Title: meso-2,6-Diaminopimelic acid

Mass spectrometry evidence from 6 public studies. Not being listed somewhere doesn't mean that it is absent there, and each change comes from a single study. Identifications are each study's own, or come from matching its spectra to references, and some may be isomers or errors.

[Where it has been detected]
* cultured cells (Chaetoceros affinis)  1 study
* cultured cells (Escherichia coli)  1 study
* cecal contents (Gallus gallus)  1 study
* cultured cells (Gephyrocapsa oceanica)  1 study
* cultured cells (Klebsiella pneumoniae)  1 study
* cultured cells (Prymnesium polylepis)  1 study
* cecal contents (Rattus norvegicus)  1 study

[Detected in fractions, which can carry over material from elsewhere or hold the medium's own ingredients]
* seawater, dissolved fraction (microbial community)  1 study

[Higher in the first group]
* nitrogen stress vs nutrient replete, in cultured cells of the coccolithophore Gephyrocapsa oceanica RCC1303: 1.7-fold (n=3)

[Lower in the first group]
* pooled human serum (2 h) vs RPMI 1640 medium, strain AJ218, in cells of Klebsiella pneumoniae clinical isolate AJ218: 19-fold (n=6)
* strain KPC2 vs strain AJ218, both in RPMI 1640 medium, in cells of Klebsiella pneumoniae clinical isolate KPC2 vs cells of Klebsiella pneumoniae clinical isolate AJ218: 11-fold (n=6)